# Metabolite differences between flowers and leaves of Oldenlandia diffusa

Oldenlandia diffusa, also called Hedyotis diffusa, is a medicinal herb of the Rubiaceae. Flowers and leaves were collected from nursery plants during flowering, freeze-dried, extracted in methanol and analysed by widely targeted LC-MS/MS in negative ion mode. Flowers are compared against leaves.

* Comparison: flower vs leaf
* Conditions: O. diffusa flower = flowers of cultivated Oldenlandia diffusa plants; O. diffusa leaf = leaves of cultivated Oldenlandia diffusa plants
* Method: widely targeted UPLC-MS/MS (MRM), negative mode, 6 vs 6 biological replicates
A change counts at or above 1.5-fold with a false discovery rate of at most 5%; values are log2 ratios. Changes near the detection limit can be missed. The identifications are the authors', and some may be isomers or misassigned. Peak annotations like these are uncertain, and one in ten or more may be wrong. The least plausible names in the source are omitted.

Of 38 compounds compared, 17 were higher and 14 lower in “O. diffusa flower” than in “O. diffusa leaf”.

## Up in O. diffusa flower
Metabolite,Log2 fold change
Rutin,+3.7
Ferulic acid (tentative),+3.5
1-O-p-Coumaroyl-beta-D-glucose,+3.2
Isochlorogenic acid B,+3.0
1-Caffeoyl-beta-D-glucose (tentative),+2.6
Phosphoethanolamine,+2.5
4-Hydroxybenzoic acid glucoside,+2.2
Sinapic acid,+1.9
6-O-p-Coumaroylscandoside methyl ester,+1.8
Alizarin (tentative),+1.4
1-O-Vanilloylglucose,+1.3
Kaempferol 3-sophoroside,+1.0
Asperulosidic acid,+0.9
Caffeic acid,+0.9
Isoquercitrin,+0.7
10-O-Caffeoylgeniposidic acid,+0.7
Loganic acid,+0.6

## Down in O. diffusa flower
Name,Log2 fold change
2-Hydroxy-3-hydroxymethylanthraquinone,-2.9
2-Hydroxy-3-methylanthraquinone,-2.8
Lucidin,-2.6
Deacetylasperulosidic acid,-1.8
Rubiadin,-1.8
Coumaroylquinic acid,-1.5
Monotropein,-1.5
Deacetylasperuloside,-1.4
Syringic acid,-1.3
1-(4-Hydroxybenzoyl)glucose,-1.1
4-Hydroxybenzoic acid,-1.1
Deacetylasperulosidic acid methyl ester,-1.0
5-p-Coumaroylquinic acid,-0.9
Vanillic acid,-0.8

Flowers are richer in phenylpropanoids and flavonoid glycosides, including rutin, ferulic acid (tentative), 1-O-p-coumaroyl-beta-D-glucose and isochlorogenic acid B. Leaves carry more anthraquinones, namely 2-hydroxy-3-hydroxymethylanthraquinone, 2-hydroxy-3-methylanthraquinone, lucidin and rubiadin, and more of some iridoids such as deacetylasperulosidic acid and monotropein, while other iridoids such as asperulosidic acid and loganic acid are higher in flowers.